Metabolites in caecal contents of juvenile male BALB/c control mice (LC-MS, positive mode)

Caecal contents were taken from juvenile male BALB/c mice given PBS as controls in an airway inflammation study. The caecum is the main site of microbial fermentation in mice, so its contents reflect both host and bacterial metabolism as well as diet. Metabolites were profiled by untargeted reverse-phase LC-MS in positive ion mode.

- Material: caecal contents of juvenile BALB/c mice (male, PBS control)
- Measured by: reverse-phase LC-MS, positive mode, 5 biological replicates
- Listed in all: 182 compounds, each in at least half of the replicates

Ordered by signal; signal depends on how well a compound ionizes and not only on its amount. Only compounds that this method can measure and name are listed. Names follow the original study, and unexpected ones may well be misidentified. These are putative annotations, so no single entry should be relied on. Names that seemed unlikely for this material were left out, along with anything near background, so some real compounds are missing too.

- Leucine
- Valine
- Phenylalanine
- Kynurenic acid
- Creatine
- CAR 4:0
- Nicotinic acid
- Proline
- Choline
- CAR 2:0
- Hypoxanthine
- Tyrosine
- Aminovaleric acid betaine
- Pipecolic acid
- Nicotinamide
- Tryptophan
- CAR 5:0
- Urobilin
- N-Acetyllysine
- Val-Pro
- LPC 16:0
- Phytosphingosine
- Carnitine
- Stachydrine
- Lysine
- Adenosine
- Threonine
- Methionine
- GABA
- Pyridoxal
- 9-OxoODE
- Val-Leu
- CAR 6:0
- Daidzein
- Lumichrome
- Ala-Leu
- Linoleoyl ethanolamide
- Leu-Pro
- Leu-Leu
- Leu-Ala
- Val-Val
- CAR 3:0
- Arginine
- 12,13-DiHOME
- LPC 18:0
- Trigonelline
- Pro-Pro
- CAR 4:0;OH
- Sphingosine
- LPC 18:2
- N-Acetylcadaverine
- Pyridoxine
- Gly-Leu
- Ser-Leu
- Thr-Leu
- Pro-Ala
- Cyclo(Gly-Pro)
- Pro-Glu
- Leu-Val
- Phe-Leu
- Adenine
- Ala-Glu
- Glycitein
- Methionine sulfoxide
- MG 16:1
- Thymine
- LPC 18:1
- Guanine
- Stearoyl ethanolamide
- Ile-Pro
- Pro-Hyp
- Pro-Val
- 4-Guanidinobutanoic acid
- Phe-Val
- Asp-Pro
- Indoleacrylic acid
- Cytosine
- Citrulline
- Ile-Leu
- 5-Acetamidovaleric acid
- CAR 8:0
- Guanosine
- 3-Hydroxyisovalerylcarnitine
- Gly-Ile
- Thr-Pro
- N6,N6,N6-Trimethyllysine
- Urea
- Cytidine
- Thiamine
- Histidine
- Ser-Pro
- Pro-Leu
- Ala-Phe
- Ile-Thr
- Gln-Ile
- Gly-Val
- MG 18:2
- Leu-Gln
- Asparagine
- Tyr-Thr
- Cyclo(Pro-Val)
- LPE 16:0
- gamma-Glu-Val
- gamma-Glu-Phe
- AMP
- Val-Phe
- 4-Pyridoxolactone
- Gln-Pro
- Ser-Phe
- Asp-Phe
- Val-Tyr
- Tyr-Leu
- Cer 18:1;O2/16:0
- 1-Methylnicotinamide
- PC 16:0_18:1
- Glutarylcarnitine
- Asp-Leu
- Maltotriose
- Phe-Thr
- Gly-Phe
- MG 18:3
- Spermidine
- Serine
- Ala-Tyr
- Leu-Glu
- CAR 14:1
- Leu-Phe
- N8-Acetylspermidine
- gamma-Glu-Tyr
- LPE 18:1
- Thr-Phe
- Phe-Ala
- Tyr-Pro
- Ala-Pro
- Asn-Val
- His-Leu
- Met-Met
- PC 16:0_18:2
- Arg-Ile
- Asp-Val
- Phe-Pro
- Leu-Trp
- LPC 20:4
- Benzoic acid
- Ile-Tyr
- Linoleamide
- Asn-Phe
- gamma-Glu-Met
- Riboflavin
- Serotonin
- Glycine
- Kynurenine
- Trp-Val
- Trp-Ile
- Lys-Ile
- LPA 16:0
- O-Desmethylangolensin
- Isovalerylglycine
- Phe-Phe
- Val-Arg
- Cyclo(Leu-Pro)
- Gln-Phe
- Asn-Tyr
- Cyclo(His-Pro)
- Trp-Ser
- Gln-Tyr
- Ile-Arg
- Phenethylamine
- LPC O-18:1
- PC 18:0_18:2
- Val-Met
- Met-Leu
- Tryptamine
- Thr-Trp
- PC 14:0_18:0
- Trp-Gly
- Gln-Val
- Ala-Trp
- Ile-Met
- PC 16:0_18:3
- Asp-Trp
- Glu-Trp

Branched-chain and aromatic amino acids lead the list, with creatine, choline, kynurenic acid and short-chain acylcarnitines such as CAR 4:0 and CAR 2:0 also prominent. Many small dipeptides are present, consistent with ongoing protein digestion, and the soy isoflavones daidzein and glycitein likely derive from the chow. Leucine and isoleucine share a mass, so assignments of dipeptides containing them may not distinguish the two.